**Polar metabolites and lipids in liver of male C57BL/6J mice on a normal diet (negative-ion LC-MS)**

Livers were taken from adult male C57BL/6J mice fed a normal diet for 8 weeks, and served as controls in a gallstone study. The mice were fasted for 8 hours before sacrifice, and the tissue was frozen within minutes of death. Metabolites were extracted in methanol and water and profiled by untargeted reversed-phase liquid chromatography–mass spectrometry in negative ion mode.

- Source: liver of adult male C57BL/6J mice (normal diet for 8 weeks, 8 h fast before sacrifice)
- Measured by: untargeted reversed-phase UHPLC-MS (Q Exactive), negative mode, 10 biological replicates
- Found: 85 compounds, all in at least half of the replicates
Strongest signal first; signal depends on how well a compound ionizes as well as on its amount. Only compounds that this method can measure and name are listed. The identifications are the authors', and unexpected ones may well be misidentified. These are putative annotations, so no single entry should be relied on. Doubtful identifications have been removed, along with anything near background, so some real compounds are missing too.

1. PC 18:1_18:1
2. PC 18:0_20:4
3. Glutathione disulfide
4. Inosine
5. Uridine
6. LPC 18:0
7. LPC 17:0
8. FAD
9. LPC 20:4
10. SM 18:0;O2/16:1
11. LPC 22:6
12. UDP-glucose
13. UDP-N-acetylglucosamine
14. Hyocholic acid
15. Taurochenodeoxycholic acid
16. Cholic acid
17. Threonic acid
18. ADP
19. AMP
20. N-Glycolylneuraminic acid
21. N-Acetylneuraminic acid
22. Ribose 1-phosphate
23. omega-Muricholic acid
24. Pantothenic acid
25. Glucuronic acid
26. N-Acetylglucosamine 6-phosphate
27. CMP
28. N-Acetylgalactosamine
29. alpha-Muricholic acid
30. Fructose 6-phosphate
31. CDP-ethanolamine
32. CMP-N-acetylneuraminic acid
33. Sedoheptulose 7-phosphate
34. 7-Ketodeoxycholic acid
35. Maltose
36. 2-Phosphoglyceric acid
37. gamma-Glu-Gly
38. gamma-Glu-Glu
39. GMP
40. UMP
41. Hexadecanedioic acid
42. Azelaic acid
43. S-Lactoylglutathione
44. Cysteine-glutathione disulfide
45. LPC 22:5
46. IMP
47. p-Cresol sulfate
48. Deoxycholic acid
49. Indoxyl sulfate
50. p-Cresol glucuronide
51. N-Acetylglutamine
52. dTMP
53. N-Palmitoylglycine
54. gamma-Glu-Ile
55. Tyrosine
56. 4-Pyridoxic acid
57. Oleamide
58. Pro-Ala
59. CDP
60. Hydroxyphenyllactic acid
61. Asp-Leu
62. SDMA
63. Leu-Pro
64. GDP-mannose
65. Pro-Ser
66. Pyridoxal 5'-phosphate
67. Glucosamine 6-phosphate
68. Corticosterone
69. Gly-Ile
70. Gly-Phe
71. Gly-Pro
72. Tryptophan
73. NADH
74. Phe-Pro
75. Ala-Val
76. Thymidine
77. Thr-Val
78. Ile-Glu
79. Val-Ala
80. Val-Val
81. Trp-Gly
82. Ile-Gly
83. Phe-Glu
84. Thr-Phe
85. Phe-Ser

Phosphatidylcholines, lysophosphatidylcholines, glutathione disulfide and the nucleosides inosine and uridine lead the list. Nucleotide sugars such as UDP-glucose and UDP-N-acetylglucosamine, the precursors of glycogen and glycosylation, also rank high. Mouse-type bile acids, including muricholic acids and taurine conjugates, are present, and some glutathione disulfide may come from oxidation during extraction.